Serum metabolites of endurance athletes, bodybuilders, sprinters and untrained men before and after maximal exercise

Fasted male endurance athletes, natural bodybuilders, sprinters and untrained controls gave venous serum before a graded cycling test to exhaustion and again 5 minutes after it. Metabolites were profiled by untargeted reverse-phase UPLC-MS/MS in negative ion mode. Each group consists of different individuals, so differences between sports can reflect habitual diet and supplement use as well as training.

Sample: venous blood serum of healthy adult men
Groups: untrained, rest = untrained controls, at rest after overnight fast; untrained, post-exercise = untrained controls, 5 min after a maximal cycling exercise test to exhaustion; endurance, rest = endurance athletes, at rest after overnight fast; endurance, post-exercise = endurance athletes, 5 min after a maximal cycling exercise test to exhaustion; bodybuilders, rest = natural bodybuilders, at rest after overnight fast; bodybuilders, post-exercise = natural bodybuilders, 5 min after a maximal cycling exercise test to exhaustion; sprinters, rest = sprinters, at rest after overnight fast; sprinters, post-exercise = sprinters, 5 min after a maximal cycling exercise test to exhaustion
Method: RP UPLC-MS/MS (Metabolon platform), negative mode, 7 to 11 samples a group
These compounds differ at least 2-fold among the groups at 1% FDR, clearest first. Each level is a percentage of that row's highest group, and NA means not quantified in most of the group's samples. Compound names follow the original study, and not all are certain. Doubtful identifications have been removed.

Molecule,"untrained, rest","untrained, post-exercise","endurance, rest","endurance, post-exercise","bodybuilders, rest","bodybuilders, post-exercise","sprinters, rest","sprinters, post-exercise"
Pyruvic acid,4,100,3,92,3,73,3,97
Lactic acid,12,100,12,72,11,81,11,93
1-Carboxyethylphenylalanine,11,73,10,72,11,58,16,100
Malic acid,13,78,13,69,12,64,11,100
Hypoxanthine,23,95,21,88,19,66,24,100
1-Carboxyethylvaline,14,72,15,63,14,51,24,100
Glycerol,20,64,16,100,14,46,12,57
Hydroxy-CMPF (tentative),14,15,23,27,82,100,6,8
Pantothenic acid,24,64,29,65,42,100,29,93
3-Methyl-2-oxobutanoic acid,46,63,44,100,36,60,40,74
Ketoleucine,49,68,46,100,40,66,40,77
Isocaproic acid,48,100,32,94,26,70,35,90
Glycochenodeoxycholic acid,62,51,42,38,17,16,75,100
Glycochenodeoxycholic acid 3-sulfate,67,52,44,39,35,11,100,71
EPA,37,33,65,51,100,90,27,27
Androsterone glucuronide,77,100,33,37,28,40,54,63
4-Hydroxyphenylpyruvic acid,42,81,55,87,47,81,54,100
Androstenediol monosulfate,74,100,34,45,22,31,49,70
Docosahexaenoic acid,33,40,67,58,92,100,32,40
Pregnenetriol disulfate (tentative),73,87,54,61,30,36,74,100
Tetrahydrocortisone glucuronide,74,100,33,65,24,52,57,79
Phytanic acid,42,44,75,100,29,35,32,36
Oxalic acid,100,47,97,47,96,61,96,36
Glycocholenic acid sulfate (tentative),65,88,69,87,34,40,75,100
11beta-Hydroxyandrosterone 3-glucuronide,81,100,34,40,35,40,42,64
Glycoursodeoxycholic acid,100,81,36,35,26,15,45,51
"5alpha-Pregnane-3beta,20beta-diol monosulfate",70,100,30,40,22,28,49,66
N-Acetyltryptophan,53,82,35,66,48,67,51,100
Xanthurenic acid,46,87,39,56,48,81,51,100
4-Pyridoxic acid,44,66,39,50,71,100,42,61
CMPF,30,35,39,43,89,100,21,26
"1,5-Anhydroglucitol",73,73,75,78,47,52,97,100
Androstenediol disulfate,89,100,56,59,30,35,58,67
"5alpha-Androstane-3beta,17beta-diol disulfate",87,100,48,51,31,35,65,74
Taurochenodeoxycholic acid,75,73,20,63,16,25,97,100
Inosine,40,89,70,86,44,84,65,100
Pregnenediol disulfate (tentative),72,76,59,59,32,36,87,100
Pristanic acid,49,51,95,100,32,35,49,38
LPI 18:0,65,43,89,58,100,59,72,56
Ferulic acid 4-sulfate,38,46,34,30,28,20,97,100
Pregnenetriol sulfate (tentative),68,100,50,53,37,44,66,86
Eicosanedioic acid,78,100,65,69,31,33,55,76
Pregnanediol 3-O-glucuronide,89,100,30,38,34,40,30,46
Tetrahydrocortisol glucuronide,72,100,36,42,34,45,46,62
"5alpha-Androstane-3alpha,17beta-diol monosulfate",64,95,30,44,37,57,64,100
Isoursodeoxycholic acid,75,100,32,36,23,24,33,49
Octadecanedioic acid,88,100,40,52,38,52,54,71
Pregnenolone sulfate,82,100,49,56,32,39,56,70
Pregnenediol sulfate (tentative),72,100,42,54,29,37,63,83
"5alpha-Pregnane-3beta,20alpha-diol disulfate",92,100,38,41,30,33,73,86
"5alpha-Androstane-3alpha,17beta-diol disulfate",100,99,52,58,41,36,66,89
3-Hydroxydodecanoic acid,49,35,67,100,58,42,33,38
Propionylglycine,42,58,76,100,68,86,61,78
Lauric acid,42,61,80,100,65,89,38,52
3-Hydroxystearic acid,50,47,63,100,42,65,46,66
Etiocholanolone glucuronide,84,100,46,57,49,54,37,39
N-Acetyltheanine,40,51,100,98,57,64,44,50
Capric acid,43,52,77,100,40,66,41,67
Fibrinopeptide B (1-12) (tentative),69,46,93,83,100,87,78,63
N-Formylanthranilic acid,56,73,48,56,91,100,91,88

In every group, pyruvate, lactate, malate and hypoxanthine peak after the exhaustive test, while oxalate falls. EPA, DHA, CMPF and hydroxy-CMPF are highest in bodybuilders, which may reflect fish or supplement intake. Many sulfated and glucuronidated steroids are lowest in bodybuilders and highest in untrained men.